## Metabolite levels in mouse dorsolateral prostate across c-MYC transgene and dietary fat

The dorsolateral prostate was sampled at 24 weeks of age from wild-type and Hi-MYC mice on an FVB background. The mice had been fed for 21 weeks either a purified control diet (10% of calories from fat) or a high-fat diet (60% of calories from fat). In Hi-MYC mice, human c-MYC is expressed in the prostate epithelium from an androgen-responsive probasin promoter, and the gland progresses from intraepithelial neoplasia to invasive adenocarcinoma. Tissue metabolites and lipids were measured by untargeted LC-MS/MS.

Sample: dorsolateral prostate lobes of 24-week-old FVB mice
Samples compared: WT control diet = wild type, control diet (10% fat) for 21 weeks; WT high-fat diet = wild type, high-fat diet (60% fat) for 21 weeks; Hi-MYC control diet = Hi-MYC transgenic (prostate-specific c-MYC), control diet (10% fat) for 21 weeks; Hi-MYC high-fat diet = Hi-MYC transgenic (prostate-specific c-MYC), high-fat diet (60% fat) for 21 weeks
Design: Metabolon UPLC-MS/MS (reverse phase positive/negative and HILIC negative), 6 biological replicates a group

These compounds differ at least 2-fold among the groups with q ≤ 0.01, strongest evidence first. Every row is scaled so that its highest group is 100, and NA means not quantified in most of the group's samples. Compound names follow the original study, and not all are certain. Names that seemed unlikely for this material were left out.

LPS 18:0 (tentative) [WT control diet = <1, WT high-fat diet = <1, Hi-MYC control diet = 66, Hi-MYC high-fat diet = 100]
LPE 18:0 [WT control diet = 3, WT high-fat diet = 3, Hi-MYC control diet = 58, Hi-MYC high-fat diet = 100]
Glycerophosphoglycerol [WT control diet = 87, WT high-fat diet = 100, Hi-MYC control diet = 3, Hi-MYC high-fat diet = 5]
Kynurenine [WT control diet = 3, WT high-fat diet = 3, Hi-MYC control diet = 59, Hi-MYC high-fat diet = 100]
LPE 18:1 [WT control diet = 3, WT high-fat diet = 3, Hi-MYC control diet = 55, Hi-MYC high-fat diet = 100]
Mannitol or Sorbitol [WT control diet = 76, WT high-fat diet = 100, Hi-MYC control diet = 2, Hi-MYC high-fat diet = 2]
2-Hydroxynervonic acid (tentative) [WT control diet = 6, WT high-fat diet = 5, Hi-MYC control diet = 100, Hi-MYC high-fat diet = 79]
LPS 16:0 (tentative) [WT control diet = 3, WT high-fat diet = 3, Hi-MYC control diet = 84, Hi-MYC high-fat diet = 100]
LPE 16:0 [WT control diet = 4, WT high-fat diet = 3, Hi-MYC control diet = 71, Hi-MYC high-fat diet = 100]
Fructose [WT control diet = 71, WT high-fat diet = 100, Hi-MYC control diet = 2, Hi-MYC high-fat diet = 2]
LPE 18:0 (tentative) [WT control diet = 6, WT high-fat diet = 6, Hi-MYC control diet = 73, Hi-MYC high-fat diet = 100]
Uric acid [WT control diet = 9, WT high-fat diet = 11, Hi-MYC control diet = 72, Hi-MYC high-fat diet = 100]
Docosahexaenoic acid [WT control diet = 4, WT high-fat diet = 3, Hi-MYC control diet = 68, Hi-MYC high-fat diet = 100]
LPG 16:0 (tentative) [WT control diet = 7, WT high-fat diet = 6, Hi-MYC control diet = 76, Hi-MYC high-fat diet = 100]
LPE 18:2 (tentative) [WT control diet = 5, WT high-fat diet = 7, Hi-MYC control diet = 55, Hi-MYC high-fat diet = 100]
FA 24:6 [WT control diet = 6, WT high-fat diet = 4, Hi-MYC control diet = 81, Hi-MYC high-fat diet = 100]
LPC 18:1 [WT control diet = 5, WT high-fat diet = 5, Hi-MYC control diet = 48, Hi-MYC high-fat diet = 100]
LPC 16:1 (tentative) [WT control diet = 9, WT high-fat diet = 5, Hi-MYC control diet = 86, Hi-MYC high-fat diet = 100]
Hypotaurine [WT control diet = 94, WT high-fat diet = 100, Hi-MYC control diet = 7, Hi-MYC high-fat diet = 10]
Erythritol [WT control diet = 84, WT high-fat diet = 100, Hi-MYC control diet = 6, Hi-MYC high-fat diet = 7]
Glycerophosphoserine (tentative) [WT control diet = 77, WT high-fat diet = 100, Hi-MYC control diet = 8, Hi-MYC high-fat diet = 12]
FA 20:3 [WT control diet = 6, WT high-fat diet = 6, Hi-MYC control diet = 70, Hi-MYC high-fat diet = 100]
LPE P-18:1 (tentative) [WT control diet = 7, WT high-fat diet = 6, Hi-MYC control diet = 57, Hi-MYC high-fat diet = 100]
Orotidine [WT control diet = 77, WT high-fat diet = 100, Hi-MYC control diet = 8, Hi-MYC high-fat diet = 12]
LPE P-16:0 (tentative) [WT control diet = 9, WT high-fat diet = 7, Hi-MYC control diet = 76, Hi-MYC high-fat diet = 100]
Cystine [WT control diet = 12, WT high-fat diet = 12, Hi-MYC control diet = 69, Hi-MYC high-fat diet = 100]
FA 22:5 [WT control diet = 7, WT high-fat diet = 7, Hi-MYC control diet = 70, Hi-MYC high-fat diet = 100]
FA 22:4 [WT control diet = 8, WT high-fat diet = 9, Hi-MYC control diet = 71, Hi-MYC high-fat diet = 100]
LPS 18:1 [WT control diet = 12, WT high-fat diet = 9, Hi-MYC control diet = 80, Hi-MYC high-fat diet = 100]
Methionine sulfoxide [WT control diet = 15, WT high-fat diet = 15, Hi-MYC control diet = 82, Hi-MYC high-fat diet = 100]
Ornithine [WT control diet = 11, WT high-fat diet = 12, Hi-MYC control diet = 98, Hi-MYC high-fat diet = 100]
LPE P-18:0 (tentative) [WT control diet = 9, WT high-fat diet = 12, Hi-MYC control diet = 63, Hi-MYC high-fat diet = 100]
3'-UMP [WT control diet = 14, WT high-fat diet = 14, Hi-MYC control diet = 79, Hi-MYC high-fat diet = 100]
LPG 18:2 (tentative) [WT control diet = 7, WT high-fat diet = 12, Hi-MYC control diet = 50, Hi-MYC high-fat diet = 100]
Nicotinamide riboside [WT control diet = 15, WT high-fat diet = 12, Hi-MYC control diet = 75, Hi-MYC high-fat diet = 100]
Orotic acid [WT control diet = 100, WT high-fat diet = 78, Hi-MYC control diet = 11, Hi-MYC high-fat diet = 17]
Adenosine [WT control diet = 79, WT high-fat diet = 100, Hi-MYC control diet = 7, Hi-MYC high-fat diet = 9]
Linoleic acid [WT control diet = 6, WT high-fat diet = 10, Hi-MYC control diet = 42, Hi-MYC high-fat diet = 100]
beta-Citrylglutamic acid [WT control diet = 78, WT high-fat diet = 100, Hi-MYC control diet = 5, Hi-MYC high-fat diet = 9]
Adenine [WT control diet = 79, WT high-fat diet = 100, Hi-MYC control diet = 11, Hi-MYC high-fat diet = 15]
Betaine [WT control diet = 16, WT high-fat diet = 15, Hi-MYC control diet = 100, Hi-MYC high-fat diet = 87]
Deoxycytidine [WT control diet = 12, WT high-fat diet = 13, Hi-MYC control diet = 50, Hi-MYC high-fat diet = 100]
LPG 18:0 [WT control diet = 10, WT high-fat diet = 13, Hi-MYC control diet = 49, Hi-MYC high-fat diet = 100]
Arabonic acid or Xylonic acid [WT control diet = 100, WT high-fat diet = 88, Hi-MYC control diet = 11, Hi-MYC high-fat diet = 19]
Glycerophosphoinositol (tentative) [WT control diet = 91, WT high-fat diet = 100, Hi-MYC control diet = 14, Hi-MYC high-fat diet = 20]
Arachidonic acid [WT control diet = 10, WT high-fat diet = 11, Hi-MYC control diet = 73, Hi-MYC high-fat diet = 100]
Gly-Val [WT control diet = 12, WT high-fat diet = 19, Hi-MYC control diet = 62, Hi-MYC high-fat diet = 100]
Cysteinylglycine disulfide (tentative) [WT control diet = 13, WT high-fat diet = 11, Hi-MYC control diet = 100, Hi-MYC high-fat diet = 98]
Thymidine [WT control diet = 15, WT high-fat diet = 15, Hi-MYC control diet = 63, Hi-MYC high-fat diet = 100]
LPC 18:2 [WT control diet = 9, WT high-fat diet = 10, Hi-MYC control diet = 41, Hi-MYC high-fat diet = 100]
Mannose [WT control diet = 80, WT high-fat diet = 100, Hi-MYC control diet = 8, Hi-MYC high-fat diet = 8]
Cysteine-glutathione disulfide [WT control diet = 87, WT high-fat diet = 100, Hi-MYC control diet = 15, Hi-MYC high-fat diet = 8]
2'-CMP or 3'-CMP [WT control diet = 21, WT high-fat diet = 22, Hi-MYC control diet = 70, Hi-MYC high-fat diet = 100]
FA 22:3 [WT control diet = 17, WT high-fat diet = 19, Hi-MYC control diet = 83, Hi-MYC high-fat diet = 100]
LPI 18:1 [WT control diet = 14, WT high-fat diet = 13, Hi-MYC control diet = 69, Hi-MYC high-fat diet = 100]
N6-Carbamoylthreonyladenosine [WT control diet = 18, WT high-fat diet = 19, Hi-MYC control diet = 71, Hi-MYC high-fat diet = 100]
S-Sulfocysteine [WT control diet = 13, WT high-fat diet = 13, Hi-MYC control diet = 69, Hi-MYC high-fat diet = 100]
LPC 16:0 [WT control diet = 15, WT high-fat diet = 13, Hi-MYC control diet = 67, Hi-MYC high-fat diet = 100]
Guanidoacetic acid [WT control diet = 15, WT high-fat diet = 16, Hi-MYC control diet = 100, Hi-MYC high-fat diet = 68]
LPC 18:0 [WT control diet = 15, WT high-fat diet = 18, Hi-MYC control diet = 47, Hi-MYC high-fat diet = 100]
Cer 18:1;O2/16:0;OH [WT control diet = 20, WT high-fat diet = 13, Hi-MYC control diet = 84, Hi-MYC high-fat diet = 100]
LPI 18:0 [WT control diet = 21, WT high-fat diet = 20, Hi-MYC control diet = 77, Hi-MYC high-fat diet = 100]
CAR 20:0 (tentative) [WT control diet = 11, WT high-fat diet = 19, Hi-MYC control diet = 54, Hi-MYC high-fat diet = 100]
Desmosterol [WT control diet = 17, WT high-fat diet = 22, Hi-MYC control diet = 48, Hi-MYC high-fat diet = 100]
LPC P-16:0 (tentative) [WT control diet = 16, WT high-fat diet = 14, Hi-MYC control diet = 77, Hi-MYC high-fat diet = 100]
FA 22:2 [WT control diet = 20, WT high-fat diet = 27, Hi-MYC control diet = 49, Hi-MYC high-fat diet = 100]
Dihydroorotic acid [WT control diet = 100, WT high-fat diet = 37, Hi-MYC control diet = 8, Hi-MYC high-fat diet = 12]
FA 17:1 [WT control diet = 17, WT high-fat diet = 25, Hi-MYC control diet = 58, Hi-MYC high-fat diet = 100]
LPG 18:1 (tentative) [WT control diet = 22, WT high-fat diet = 23, Hi-MYC control diet = 64, Hi-MYC high-fat diet = 100]
Glycerophosphoethanolamine [WT control diet = 65, WT high-fat diet = 100, Hi-MYC control diet = 21, Hi-MYC high-fat diet = 42]
Oleoyl ethanolamide [WT control diet = 28, WT high-fat diet = 27, Hi-MYC control diet = 72, Hi-MYC high-fat diet = 100]
Oleic acid or Vaccenic acid [WT control diet = 16, WT high-fat diet = 27, Hi-MYC control diet = 71, Hi-MYC high-fat diet = 100]
Arabitol or Xylitol [WT control diet = 87, WT high-fat diet = 100, Hi-MYC control diet = 23, Hi-MYC high-fat diet = 32]
Pentadecanoic acid [WT control diet = 27, WT high-fat diet = 24, Hi-MYC control diet = 71, Hi-MYC high-fat diet = 100]
2-Hydroxystearic acid [WT control diet = 25, WT high-fat diet = 26, Hi-MYC control diet = 74, Hi-MYC high-fat diet = 100]
Carnosine [WT control diet = 100, WT high-fat diet = 75, Hi-MYC control diet = 20, Hi-MYC high-fat diet = 15]
LPI 18:2 (tentative) [WT control diet = 21, WT high-fat diet = 32, Hi-MYC control diet = 50, Hi-MYC high-fat diet = 100]
Linoleoyl ethanolamide [WT control diet = 21, WT high-fat diet = 24, Hi-MYC control diet = 41, Hi-MYC high-fat diet = 100]
LPC 16:0 (tentative) [WT control diet = 25, WT high-fat diet = 21, Hi-MYC control diet = 82, Hi-MYC high-fat diet = 100]
LPI 16:0 (tentative) [WT control diet = 22, WT high-fat diet = 22, Hi-MYC control diet = 82, Hi-MYC high-fat diet = 100]
2-Hydroxypalmitic acid [WT control diet = 26, WT high-fat diet = 25, Hi-MYC control diet = 75, Hi-MYC high-fat diet = 100]
FA 19:1 [WT control diet = 24, WT high-fat diet = 30, Hi-MYC control diet = 61, Hi-MYC high-fat diet = 100]
Retinol [WT control diet = 14, WT high-fat diet = 16, Hi-MYC control diet = 51, Hi-MYC high-fat diet = 100]
N6-Methyllysine [WT control diet = 32, WT high-fat diet = 24, Hi-MYC control diet = 85, Hi-MYC high-fat diet = 100]
epsilon-(gamma-Glutamyl)lysine [WT control diet = 69, WT high-fat diet = 100, Hi-MYC control diet = 19, Hi-MYC high-fat diet = 20]
SM 18:1;O2/16:0;O [WT control diet = 36, WT high-fat diet = 35, Hi-MYC control diet = 90, Hi-MYC high-fat diet = 100]
3'-GMP [WT control diet = 18, WT high-fat diet = 23, Hi-MYC control diet = 93, Hi-MYC high-fat diet = 100]
Xanthine [WT control diet = 43, WT high-fat diet = 34, Hi-MYC control diet = 78, Hi-MYC high-fat diet = 100]
ADP [WT control diet = 82, WT high-fat diet = 100, Hi-MYC control diet = 24, Hi-MYC high-fat diet = 52]
AMP [WT control diet = 63, WT high-fat diet = 100, Hi-MYC control diet = 22, Hi-MYC high-fat diet = 40]
Sedoheptulose [WT control diet = 74, WT high-fat diet = 100, Hi-MYC control diet = 26, Hi-MYC high-fat diet = 28]
Palmitoylethanolamide [WT control diet = 33, WT high-fat diet = 32, Hi-MYC control diet = 84, Hi-MYC high-fat diet = 100]
FA 22:1 [WT control diet = 34, WT high-fat diet = 38, Hi-MYC control diet = 80, Hi-MYC high-fat diet = 100]
DG 34:3 (tentative) [WT control diet = 30, WT high-fat diet = 100, Hi-MYC control diet = 18, Hi-MYC high-fat diet = 29]
Ribulonic acid or Xylulonic acid or Lyxonic acid (tentative) [WT control diet = 29, WT high-fat diet = 27, Hi-MYC control diet = 53, Hi-MYC high-fat diet = 100]
Phosphocholine [WT control diet = 87, WT high-fat diet = 100, Hi-MYC control diet = 25, Hi-MYC high-fat diet = 37]
3,4-Dihydroxybutyric acid [WT control diet = 86, WT high-fat diet = 100, Hi-MYC control diet = 29, Hi-MYC high-fat diet = 36]
Oleoylcholine [WT control diet = 23, WT high-fat diet = 18, Hi-MYC control diet = 45, Hi-MYC high-fat diet = 100]
gamma-Glu-Cys [WT control diet = 38, WT high-fat diet = 100, Hi-MYC control diet = 11, Hi-MYC high-fat diet = 37]
Prostaglandin E2 [WT control diet = 96, WT high-fat diet = 100, Hi-MYC control diet = 23, Hi-MYC high-fat diet = 26]
SM 41:2;O2 (tentative) [WT control diet = 39, WT high-fat diet = 35, Hi-MYC control diet = 97, Hi-MYC high-fat diet = 100]
Threonic acid [WT control diet = 85, WT high-fat diet = 100, Hi-MYC control diet = 36, Hi-MYC high-fat diet = 66]
Guanine [WT control diet = 77, WT high-fat diet = 100, Hi-MYC control diet = 22, Hi-MYC high-fat diet = 25]
Glucose [WT control diet = 89, WT high-fat diet = 100, Hi-MYC control diet = 22, Hi-MYC high-fat diet = 31]
N-Acetylglucosaminylasparagine [WT control diet = 34, WT high-fat diet = 41, Hi-MYC control diet = 66, Hi-MYC high-fat diet = 100]
Kynurenic acid [WT control diet = 29, WT high-fat diet = 20, Hi-MYC control diet = 100, Hi-MYC high-fat diet = 92]
Pantothenic acid [WT control diet = 100, WT high-fat diet = 92, Hi-MYC control diet = 36, Hi-MYC high-fat diet = 46]
Sphinganine [WT control diet = 31, WT high-fat diet = 33, Hi-MYC control diet = 89, Hi-MYC high-fat diet = 100]
Phosphoenolpyruvic acid [WT control diet = 44, WT high-fat diet = 24, Hi-MYC control diet = 94, Hi-MYC high-fat diet = 100]
Tyr-Gly [WT control diet = 22, WT high-fat diet = 25, Hi-MYC control diet = 63, Hi-MYC high-fat diet = 100]
PE P-18:1/18:1 (tentative) [WT control diet = 100, WT high-fat diet = 70, Hi-MYC control diet = 36, Hi-MYC high-fat diet = 41]
MG 18:2 [WT control diet = 29, WT high-fat diet = 100, Hi-MYC control diet = 39, Hi-MYC high-fat diet = 68]
2'-O-Methylcytidine [WT control diet = 23, WT high-fat diet = 34, Hi-MYC control diet = 60, Hi-MYC high-fat diet = 100]
SM 18:0;O2/16:0 (tentative) [WT control diet = 46, WT high-fat diet = 43, Hi-MYC control diet = 95, Hi-MYC high-fat diet = 100]
Leu-Gln (tentative) [WT control diet = 18, WT high-fat diet = 32, Hi-MYC control diet = 81, Hi-MYC high-fat diet = 100]
Glycerophosphocholine [WT control diet = 72, WT high-fat diet = 100, Hi-MYC control diet = 33, Hi-MYC high-fat diet = 56]
LPI 20:4 (tentative) [WT control diet = 37, WT high-fat diet = 42, Hi-MYC control diet = 83, Hi-MYC high-fat diet = 100]
Guanylylcytidine [WT control diet = 36, WT high-fat diet = 29, Hi-MYC control diet = 69, Hi-MYC high-fat diet = 100]
LPC 24:0 [WT control diet = 27, WT high-fat diet = 32, Hi-MYC control diet = 77, Hi-MYC high-fat diet = 100]
Spermine [WT control diet = 59, WT high-fat diet = 100, Hi-MYC control diet = 19, Hi-MYC high-fat diet = 24]
Sphingosine [WT control diet = 37, WT high-fat diet = 44, Hi-MYC control diet = 75, Hi-MYC high-fat diet = 100]
Phe-Gly [WT control diet = 21, WT high-fat diet = 37, Hi-MYC control diet = 59, Hi-MYC high-fat diet = 100]
Guanylyl-(3'-5')-uridine [WT control diet = 44, WT high-fat diet = 33, Hi-MYC control diet = 81, Hi-MYC high-fat diet = 100]
Phosphocreatine [WT control diet = 17, WT high-fat diet = 13, Hi-MYC control diet = 100, Hi-MYC high-fat diet = 33]
DG 18:1_18:2 [WT control diet = 35, WT high-fat diet = 100, Hi-MYC control diet = 33, Hi-MYC high-fat diet = 57]
Mannonic acid (tentative) [WT control diet = 50, WT high-fat diet = 100, Hi-MYC control diet = 31, Hi-MYC high-fat diet = 67]
3'-AMP [WT control diet = 25, WT high-fat diet = 31, Hi-MYC control diet = 85, Hi-MYC high-fat diet = 100]
1,5-Anhydroglucitol [WT control diet = 77, WT high-fat diet = 33, Hi-MYC control diet = 100, Hi-MYC high-fat diet = 56]
Isocitric lactone [WT control diet = 98, WT high-fat diet = 100, Hi-MYC control diet = 32, Hi-MYC high-fat diet = 45]
Acetylcholine [WT control diet = 63, WT high-fat diet = 100, Hi-MYC control diet = 34, Hi-MYC high-fat diet = 32]
MG 18:1 [WT control diet = 38, WT high-fat diet = 100, Hi-MYC control diet = 56, Hi-MYC high-fat diet = 73]
LPE 20:4 (tentative) [WT control diet = 56, WT high-fat diet = 46, Hi-MYC control diet = 96, Hi-MYC high-fat diet = 100]
FA 16:2 [WT control diet = 29, WT high-fat diet = 59, Hi-MYC control diet = 47, Hi-MYC high-fat diet = 100]
Inositol 1-phosphate [WT control diet = 100, WT high-fat diet = 97, Hi-MYC control diet = 41, Hi-MYC high-fat diet = 50]
7-Methylguanine [WT control diet = 18, WT high-fat diet = 28, Hi-MYC control diet = 49, Hi-MYC high-fat diet = 100]
UMP [WT control diet = 66, WT high-fat diet = 100, Hi-MYC control diet = 32, Hi-MYC high-fat diet = 50]
Xanthosine [WT control diet = 41, WT high-fat diet = 36, Hi-MYC control diet = 89, Hi-MYC high-fat diet = 100]
Adenylyl-(3'-5')-uridine [WT control diet = 41, WT high-fat diet = 35, Hi-MYC control diet = 65, Hi-MYC high-fat diet = 100]
Thiamine [WT control diet = 81, WT high-fat diet = 100, Hi-MYC control diet = 37, Hi-MYC high-fat diet = 65]
FA 18:3 [WT control diet = 30, WT high-fat diet = 40, Hi-MYC control diet = 74, Hi-MYC high-fat diet = 100]
PE 18:2_18:2 (tentative) [WT control diet = 48, WT high-fat diet = 49, Hi-MYC control diet = 29, Hi-MYC high-fat diet = 100]
Erythronic acid (tentative) [WT control diet = 89, WT high-fat diet = 100, Hi-MYC control diet = 47, Hi-MYC high-fat diet = 61]
Urocanic acid [WT control diet = 32, WT high-fat diet = 24, Hi-MYC control diet = 100, Hi-MYC high-fat diet = 41]
N6,N6,N6-Trimethyllysine [WT control diet = 66, WT high-fat diet = 100, Hi-MYC control diet = 36, Hi-MYC high-fat diet = 54]
3-Phosphoglyceric acid [WT control diet = 46, WT high-fat diet = 33, Hi-MYC control diet = 87, Hi-MYC high-fat diet = 100]
EPA [WT control diet = 53, WT high-fat diet = 37, Hi-MYC control diet = 100, Hi-MYC high-fat diet = 92]
2-Oxoglutaramic acid (tentative) [WT control diet = 26, WT high-fat diet = 31, Hi-MYC control diet = 100, Hi-MYC high-fat diet = 70]
Uracil [WT control diet = 47, WT high-fat diet = 37, Hi-MYC control diet = 62, Hi-MYC high-fat diet = 100]
5-Aminovaleric acid betaine [WT control diet = 68, WT high-fat diet = 100, Hi-MYC control diet = 35, Hi-MYC high-fat diet = 65]
MG 16:1 (tentative) [WT control diet = 50, WT high-fat diet = 100, Hi-MYC control diet = 39, Hi-MYC high-fat diet = 47]
PE P-16:0/18:1 (tentative) [WT control diet = 100, WT high-fat diet = 76, Hi-MYC control diet = 46, Hi-MYC high-fat diet = 47]
gamma-Glu-Trp [WT control diet = 96, WT high-fat diet = 100, Hi-MYC control diet = 39, Hi-MYC high-fat diet = 39]
CAR 3:0 [WT control diet = 84, WT high-fat diet = 100, Hi-MYC control diet = 45, Hi-MYC high-fat diet = 63]
Palmitoleic acid [WT control diet = 38, WT high-fat diet = 56, Hi-MYC control diet = 94, Hi-MYC high-fat diet = 100]
Dehydroascorbic acid [WT control diet = 97, WT high-fat diet = 100, Hi-MYC control diet = 48, Hi-MYC high-fat diet = 65]
Maltose [WT control diet = 74, WT high-fat diet = 100, Hi-MYC control diet = 42, Hi-MYC high-fat diet = 47]
Cysteine [WT control diet = 39, WT high-fat diet = 74, Hi-MYC control diet = 35, Hi-MYC high-fat diet = 100]
Lanthionine [WT control diet = 75, WT high-fat diet = 100, Hi-MYC control diet = 45, Hi-MYC high-fat diet = 33]
1-Carboxyethylisoleucine [WT control diet = 25, WT high-fat diet = 73, Hi-MYC control diet = 55, Hi-MYC high-fat diet = 100]
1-Carboxyethylleucine [WT control diet = 47, WT high-fat diet = 48, Hi-MYC control diet = 38, Hi-MYC high-fat diet = 100]
UDP-glucose [WT control diet = 85, WT high-fat diet = 100, Hi-MYC control diet = 40, Hi-MYC high-fat diet = 62]
CAR 20:4 [WT control diet = 95, WT high-fat diet = 100, Hi-MYC control diet = 34, Hi-MYC high-fat diet = 50]
gamma-Glu-Gln [WT control diet = 100, WT high-fat diet = 86, Hi-MYC control diet = 40, Hi-MYC high-fat diet = 43]
CMP-N-acetylneuraminic acid [WT control diet = 91, WT high-fat diet = 100, Hi-MYC control diet = 47, Hi-MYC high-fat diet = 74]
3-Methylcytidine [WT control diet = 97, WT high-fat diet = 100, Hi-MYC control diet = 50, Hi-MYC high-fat diet = 75]
CAR 18:2 (tentative) [WT control diet = 61, WT high-fat diet = 100, Hi-MYC control diet = 42, Hi-MYC high-fat diet = 90]
PE 18:1_20:4 (tentative) [WT control diet = 100, WT high-fat diet = 80, Hi-MYC control diet = 45, Hi-MYC high-fat diet = 60]
N-Glycolylneuraminic acid [WT control diet = 81, WT high-fat diet = 100, Hi-MYC control diet = 43, Hi-MYC high-fat diet = 74]
PE 18:1_18:2 (tentative) [WT control diet = 96, WT high-fat diet = 100, Hi-MYC control diet = 38, Hi-MYC high-fat diet = 86]
1-Methylnicotinamide [WT control diet = 34, WT high-fat diet = 100, Hi-MYC control diet = 36, Hi-MYC high-fat diet = 75]
CAR 3:0;DC [WT control diet = 99, WT high-fat diet = 100, Hi-MYC control diet = 39, Hi-MYC high-fat diet = 44]
DG 18:1_20:4 (tentative) [WT control diet = 100, WT high-fat diet = 36, Hi-MYC control diet = 88, Hi-MYC high-fat diet = 75]
DG 18:0_20:4 (tentative) [WT control diet = 100, WT high-fat diet = 41, Hi-MYC control diet = 89, Hi-MYC high-fat diet = 97]
DG 16:0_20:4 (tentative) [WT control diet = 100, WT high-fat diet = 40, Hi-MYC control diet = 85, Hi-MYC high-fat diet = 72]
Sphingadienine [WT control diet = 37, WT high-fat diet = 93, Hi-MYC control diet = 78, Hi-MYC high-fat diet = 100]
SM 18:1;O2/23:0 (tentative) [WT control diet = 57, WT high-fat diet = 45, Hi-MYC control diet = 100, Hi-MYC high-fat diet = 92]
CMP [WT control diet = 78, WT high-fat diet = 100, Hi-MYC control diet = 49, Hi-MYC high-fat diet = 79]
ADP-ribose [WT control diet = 87, WT high-fat diet = 100, Hi-MYC control diet = 46, Hi-MYC high-fat diet = 52]
Palmitoylcholine [WT control diet = 46, WT high-fat diet = 40, Hi-MYC control diet = 94, Hi-MYC high-fat diet = 100]
gamma-Glu-Gly [WT control diet = 100, WT high-fat diet = 84, Hi-MYC control diet = 47, Hi-MYC high-fat diet = 56]
GDP-fucose [WT control diet = 92, WT high-fat diet = 100, Hi-MYC control diet = 49, Hi-MYC high-fat diet = 89]
Glycerol 2-phosphate [WT control diet = 59, WT high-fat diet = 100, Hi-MYC control diet = 46, Hi-MYC high-fat diet = 58]
gamma-Glu-Met [WT control diet = 100, WT high-fat diet = 97, Hi-MYC control diet = 44, Hi-MYC high-fat diet = 53]
UDP-galactose [WT control diet = 86, WT high-fat diet = 100, Hi-MYC control diet = 44, Hi-MYC high-fat diet = 72]

Lysophospholipids (LPE, LPS, LPC) and free polyunsaturated fatty acids peak in Hi-MYC prostates, mostly on the high-fat diet. Fructose, sorbitol or mannitol, erythritol, hypotaurine and glycerophosphoglycerol are instead highest in wild-type glands, whatever the diet. Some monoacylglycerols and diacylglycerols peak in wild-type mice on high-fat diet. Because tumour tissue replaces normal epithelium and its secretion-filled lumens, much of the genotype difference reflects a change in tissue composition as well as in cell metabolism.